== Plasma lipids in advanced traumatic osteonecrosis of the femoral head versus healthy adults ==

Patients with osteonecrosis of the femoral head after hip trauma, at ARCO stage III or IV with femoral head collapse, gave fasting EDTA plasma. They were compared with healthy adults recruited at routine hospital health examinations. Lipid extracts were analysed by C30 reverse-phase UHPLC–tandem mass spectrometry in positive ion mode.

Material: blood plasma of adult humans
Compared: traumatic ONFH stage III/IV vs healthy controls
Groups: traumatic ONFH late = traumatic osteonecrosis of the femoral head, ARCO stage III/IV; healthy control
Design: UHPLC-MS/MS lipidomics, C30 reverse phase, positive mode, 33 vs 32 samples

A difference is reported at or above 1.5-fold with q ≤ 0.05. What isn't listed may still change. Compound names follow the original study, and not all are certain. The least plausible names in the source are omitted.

Of 116 compounds compared, 8 were higher and 1 lower in “traumatic ONFH late” than in “healthy control”.

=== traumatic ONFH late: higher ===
HexCer 18:1;O2/24:0 — 5.3-fold
CAR 5:0 — 2.2-fold
Phenylacetylglutamine — 2.1-fold
LPC 18:1 — 2.1-fold
CAR 3:0 — 2-fold
LPC 22:5 — 1.9-fold
LPC P-18:1 — 1.9-fold
PC 16:0_22:4 — 1.6-fold

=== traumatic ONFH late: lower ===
Proline — 1.8-fold

Most of the rises fall into three kinds: a very-long-chain hexosylceramide, several lysophosphatidylcholines, and the short-chain acylcarnitines CAR 3:0 and CAR 5:0, which derive largely from branched-chain amino acid breakdown. Phenylacetylglutamine, which arises from gut-microbial metabolism of phenylalanine, and PC 16:0_22:4 were also higher, and proline was lower. Because the controls were recruited separately, age, sex or medication may confound part of the difference.